## Late-morning versus predawn polar metabolites in a Yellowstone hot spring microbial mat

Cores of the top 5 mm of a phototrophic microbial mat from Mushroom Spring, Yellowstone, taken at 11:00 h were compared with cores taken at 03:00 h, before dawn. In this mat, Synechococcus cyanobacteria begin oxygenic photosynthesis as light rises. Photoheterotrophic Chloroflexi such as Roseiflexus share the mat with them. Polar metabolites were measured by untargeted GC-MS after silylation.

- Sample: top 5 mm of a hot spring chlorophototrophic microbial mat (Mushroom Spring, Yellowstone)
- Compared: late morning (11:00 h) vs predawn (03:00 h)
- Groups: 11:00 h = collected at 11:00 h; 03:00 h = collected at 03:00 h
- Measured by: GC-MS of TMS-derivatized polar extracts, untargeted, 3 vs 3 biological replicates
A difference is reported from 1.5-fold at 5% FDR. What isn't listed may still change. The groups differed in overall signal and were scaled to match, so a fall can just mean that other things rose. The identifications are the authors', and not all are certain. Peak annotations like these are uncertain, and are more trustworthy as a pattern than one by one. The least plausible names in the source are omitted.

Of 53 compounds compared, 6 were higher and 3 lower in “11:00 h” than in “03:00 h”.

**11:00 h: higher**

| name | factor |
| --- | --- |
| Hypoxanthine | 2.7× |
| Glutamine | 2.2× |
| Inosine | 2.1× |
| Threonine | 1.9× |
| Tyrosine | 1.7× |
| Phenylalanine | 1.6× |

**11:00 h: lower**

| molecule | factor |
| --- | --- |
| Ornithine | 4.9× |
| Urea | 1.8× |
| Adenosine | 1.5× |

Late morning brings more hypoxanthine, inosine and several amino acids (glutamine, threonine, tyrosine, phenylalanine). These differences build up steadily from 07:00 h, in line with the idea that morning is a time of amino acid and nucleotide synthesis. Ornithine and urea are lower in late morning than before dawn.